Metabolites detected in serum of mice with DSS-induced colitis, with or without exercise

Serum was taken from mice given dextran sulfate sodium (DSS), a chemical that damages the colon lining and causes colitis, in a study testing whether exercise changes circulating metabolites. The study focused on alpha-KetoA, an omega-3 fatty acid metabolite produced with the help of gut bacteria, and examined whether it protects against colitis. Metabolites were extracted with cold methanol and surveyed by untargeted liquid chromatography-mass spectrometry in positive and negative ion modes.

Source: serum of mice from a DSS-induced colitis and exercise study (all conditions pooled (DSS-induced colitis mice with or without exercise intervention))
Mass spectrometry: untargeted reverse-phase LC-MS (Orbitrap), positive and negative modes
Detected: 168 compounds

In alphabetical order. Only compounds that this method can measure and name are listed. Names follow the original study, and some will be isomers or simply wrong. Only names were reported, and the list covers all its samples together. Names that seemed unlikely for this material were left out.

11-Dehydrocorticosterone; 12,13-DiHOME; 12-Ketolithocholic acid; 13-HODE; 15-HETE; 2-Methylbutyrylglycine; 2-Oxoadipic acid; 2-Oxoglutaric acid; 3-(3-Hydroxyphenyl)propanoic acid; 3-Hydroxy-3-methylglutaric acid.
3-Hydroxybutyric acid; 3-Hydroxydecanoic acid; 3-Hydroxyoctanoic acid; 3-Methyl-2-oxovaleric acid; 4-Hydroxybenzoic acid; 4-Hydroxyphenylacetic acid; 5'-Methylthioadenosine; 5-Aminovaleric acid betaine; 7-Ketolithocholic acid; Adenosine.
Adrenic acid; Allantoin; alpha-C-Mannosyltryptophan; AMP; Anthranilic acid; Arginine; Ascorbic acid; Azelaic acid; Benzoic acid; beta-Muricholic acid.
Betaine; Biliverdin; Capric acid; Caproic acid; Caprylic acid; CAR 10:0; CAR 10:1; CAR 12:0; CAR 12:1; CAR 14:0.
CAR 14:1; CAR 14:2; CAR 16:0; CAR 16:1; CAR 18:0; CAR 18:1; CAR 18:2; CAR 2:0; CAR 3:0; CAR 4:0.
CAR 5:0; CAR 6:0; CAR 8:0; Carnitine; Chenodeoxycholic acid; Cholic acid; Choline; cis-Aconitic acid; Citric acid; Citrulline.
Corticosterone; Creatine; Docosahexaenoic acid; Docosapentaenoic acid; Ergothioneine; gamma-Glu-Gln; gamma-Glu-Ile; gamma-Glu-Leu; gamma-Glu-Met; gamma-Glu-Phe.
gamma-Glu-Tyr; gamma-Glu-Val; Glucose; Glutamine; Glutaric acid; Guanosine; Hexanoylglycine; Hippuric acid; Histidine; HODE.
Hydrocinnamic acid; Hydroxyisocaproic acid; Hydroxyphenyllactic acid; Hyodeoxycholic acid; Hypoxanthine; Indole-3-acetic acid; Indole-3-propionic acid; Indolelactic acid; Indoxyl sulfate; Inosine.
Isoleucine; Isovalerylglycine; Kynurenic acid; Kynurenine; Lauric acid; Leu-Glu; Leucine; LPC 14:0; LPC 16:0; LPC 16:1.
LPC 18:0; LPC 18:1; LPC 18:2; LPC 18:3; LPC 20:1; LPC 20:4; LPE 16:0; LPE 18:1; LPE 18:2; Lysine.
Malic acid; Methionine; N-Acetylglutamine; N1-Methyl-2-pyridone-5-carboxamide; Nicotinamide; Ornithine; p-Cresol glucuronide; p-Cresol sulfate; Pantothenic acid; PE 16:0_20:4.
PE 18:0_18:2; Phe-Pro; Phenol sulfate; Phenylacetylglycine; Phenylalanine; Phenyllactic acid; Phenylpropionylglycine; PI 16:0_20:4; Pipecolic acid; Proline.
Pseudouridine; Pyroglutamic acid; Riboflavin; S-Adenosylhomocysteine; S1P 18:0;O2; S1P 18:1;O2; Sebacic acid; Serine; Serotonin; SM 18:1;O2/14:0.
SM 18:1;O2/16:1; Sphinganine; Sphingosine; Suberic acid; Succinic acid; Taurine; Tauro-beta-muricholic acid; Taurocholic acid; Taurodeoxycholic acid; Taurohyodeoxycholic acid.
Thymidine; Thymine; Trimethylamine N-oxide; Trp-Val; Tryptophan; Tyrosine; UMP; Uracil; Uric acid; Uridine.
Urocanic acid; Ursodeoxycholic acid; Val-Gly; Valeric acid; Valine; Xanthine; Xanthosine; Xanthurenic acid.

The list includes acylcarnitines from acetylcarnitine to C18 species, along with lysophospholipids, sphingoid bases and their phosphates, and a range of free and taurine-conjugated bile acids, including the muricholic acids typical of mice. Many compounds come from gut microbes or from host processing of microbial products, such as indoxyl sulfate, p-cresol sulfate, hippuric acid, phenylacetylglycine and indole-3-propionic acid, which fits the study's interest in microbiota-derived signals. Names are pooled across all groups and carry no amounts, so the list cannot show which metabolites differ with colitis or exercise.